Title: Metabolites in culture medium of unstimulated wild-type mouse bone marrow-derived macrophages (positive-mode LC-MS)

Macrophages were grown from mouse bone marrow and left unstimulated, and the conditioned culture medium was analysed by untargeted reverse-phase LC-MS in positive ion mode. The supernatant mixes medium ingredients, serum components and products of the cells.

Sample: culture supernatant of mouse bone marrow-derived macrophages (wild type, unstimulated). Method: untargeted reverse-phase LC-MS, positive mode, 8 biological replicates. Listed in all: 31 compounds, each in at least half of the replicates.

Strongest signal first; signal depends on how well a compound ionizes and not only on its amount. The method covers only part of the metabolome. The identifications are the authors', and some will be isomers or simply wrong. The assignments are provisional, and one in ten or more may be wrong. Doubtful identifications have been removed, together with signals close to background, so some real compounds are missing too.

- Tryptophan
- Arginine
- Nicotinamide
- Choline
- Pyridoxine
- Lysine
- Hypoxanthine
- Folic acid
- Leucine
- Proline
- Pantothenic acid
- Methionine
- Glutamine
- Valine
- Histidine
- Pyroglutamic acid
- Thiamine
- Biotin
- DG 18:0_20:4
- ADP
- Alanine
- Asparagine
- PC 18:0_18:1
- Cer 18:1;O2/24:1
- DG 18:0_18:2
- Malic acid
- Ornithine
- Riboflavin
- 2-Aminoadipic acid
- LPC 16:0
- Cholesterol

Culture-medium constituents dominate, including amino acids such as tryptophan and arginine and vitamins such as nicotinamide, choline, pyridoxine, folic acid, thiamine and riboflavin. A few lipids, such as diacylglycerols, a phosphatidylcholine and a ceramide, are detected at much lower intensity and may come from serum or the cells.